# SM 18:1;O2/12:0

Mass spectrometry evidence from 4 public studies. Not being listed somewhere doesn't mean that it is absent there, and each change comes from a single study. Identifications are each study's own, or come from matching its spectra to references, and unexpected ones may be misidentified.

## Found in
• blood plasma (Homo sapiens): 2 studies
• blood serum (Homo sapiens): 1 study
• blood (Homo sapiens): 1 study
• HEK293T cells (Homo sapiens): 1 study